Title: Lipids identified in mouse blood plasma after intramuscular viper venom injection (negative-mode LC-MS)

Blood plasma was taken from CD-1 mice at 1, 3, 6 and 24 h after an intramuscular injection of Bothrops asper or Daboia russelii venom into the gastrocnemius muscle, and from non-envenomed control mice. These two viperid snakes cause local tissue damage, bleeding, coagulopathy and vascular leakage. Citrated plasma was extracted with chloroform–methanol, and the lower chloroform (lipid) phase was analysed by reversed-phase LC-MS/MS in negative ion mode. This page lists the lipid species identified across all samples together.

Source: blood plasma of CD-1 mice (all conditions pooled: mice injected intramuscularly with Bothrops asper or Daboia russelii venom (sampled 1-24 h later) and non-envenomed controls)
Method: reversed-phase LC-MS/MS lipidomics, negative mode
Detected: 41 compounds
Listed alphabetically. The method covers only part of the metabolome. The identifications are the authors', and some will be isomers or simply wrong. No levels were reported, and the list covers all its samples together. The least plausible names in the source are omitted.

Cer 18:1;O2/22:0
Cer 18:1;O2/24:0
LPC 14:0
LPC 15:0
LPC 16:0
LPC 16:1
LPC 17:0
LPC 17:1
LPC 18:0
LPC 18:1
LPC 18:2
LPC 18:3
LPC 19:0
LPC 20:2
LPC 20:3
LPC 20:4
LPC 22:5
LPC 22:6
LPC O-16:0
LPC O-16:1
LPC O-18:1
LPE 16:0
LPE 18:0
LPE 18:1
LPE 18:2
LPE 20:3
LPE 20:4
LPE 22:5
LPE 22:6
PC 16:0_22:5
PE 18:0_18:2
PE O-36:3
PE O-38:5
SM 34:1;O2
SM 34:2;O2
SM 35:1;O2
SM 36:1;O2
SM 36:2;O2
SM 38:1;O2
SM 40:2;O2
SM 40:3;O2

The identified lipids are mostly lysophosphatidylcholines, lysophosphatidylethanolamines and sphingomyelins. All of these are normal constituents of plasma. Ether-linked species (LPC O-16:0, LPC O-18:1, PE O-38:5) and two long-chain ceramides (Cer 18:1;O2/22:0 and 24:0) are also among the identifications.